**Tiglylcarnitine**

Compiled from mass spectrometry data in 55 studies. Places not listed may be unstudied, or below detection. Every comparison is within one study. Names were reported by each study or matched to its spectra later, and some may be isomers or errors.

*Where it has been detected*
- blood plasma (Homo sapiens); 10 studies
- blood serum (Homo sapiens); 6 studies
- blood serum (Mus musculus); 5 studies
- urine (Homo sapiens); 4 studies
- feces (Homo sapiens); 3 studies
- breast milk (Homo sapiens); 2 studies
- blood plasma (Mus musculus); 2 studies
- gastrocnemius muscle (Mus musculus); 2 studies
- feces (Mus musculus); 2 studies
- liver (Mus musculus); 2 studies
- quadriceps muscle (Mus musculus); 2 studies
- brain (Mus musculus); 2 studies
- blood serum (Rattus norvegicus); 2 studies
- milk (Bos taurus); 1 study
- colostrum (Homo sapiens); 1 study
- vitreous humor (Homo sapiens); 1 study
- gastric cancer cell lines (Homo sapiens); 1 study
- skin (Homo sapiens); 1 study
- patient-derived xenograft tumor (Homo sapiens with Mus musculus); 1 study
- breast tumor (Homo sapiens); 1 study
- meconium (Homo sapiens); 1 study
- HepaRG cells (Homo sapiens); 1 study
- hepatocytes (Homo sapiens); 1 study
- MCF-7 cells (Homo sapiens); 1 study
- MDA-MB-231 cells (Homo sapiens); 1 study
- glioblastoma xenograft (Homo sapiens with Mus musculus); 1 study
- pancreas (Homo sapiens); 1 study
- Panc 10.05 cells (Homo sapiens); 1 study
- epididymal white adipose tissue (Mus musculus); 1 study
- skeletal muscle (Mus musculus); 1 study
- visceral white adipose tissue (Mus musculus); 1 study
- prostate (Mus musculus); 1 study
- placenta (Mus musculus); 1 study
- fetal serum (Mus musculus); 1 study
- striatum (Mus musculus); 1 study
- blood serum (Ovis aries); 1 study
- hepatocytes (Rattus norvegicus); 1 study
- blood serum (Sus scrofa); 1 study
- cecal content (Sus scrofa); 1 study
- cervix (Sus scrofa); 1 study
- endometrium (Sus scrofa); 1 study
- heart (Sus scrofa); 1 study

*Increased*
- serum of Sprague-Dawley rats | forced-swimming fatigue vs normal control | 2.3-fold (n=3)
- brain tissue (cortex, hippocampus and thalamus) of male C57BL/6J mice | stroke ipsilateral vs sham, 2 weeks | 1.6-fold (n=6)
- xenografts in Swiss nude mice of an IACS-010759-responsive patient-derived ER+ breast cancer bone metastasis model | IACS-010759 vs untreated, IACS-responsive PDX | 1.7-fold (n=5)
- quadriceps muscle of adult male C57BL/6NTac mice | 30 min after i.p. glucose vs fasted, on regular water | 1.7-fold (n=7)
- skin biopsies from the lower leg of older human adults | chronic venous ulcer edge vs unwounded skin | 2-fold (n=9)

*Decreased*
- human EDTA blood plasma from adults in HLA-identical sibling stem cell transplant pairs | transplant recipients at acute GVHD onset vs healthy sibling donors | 1.5-fold (n=26)
- liver of C57BL/6 mice | postnatal day 56 vs postnatal day 21, vehicle-treated | 1.7-fold (n=6)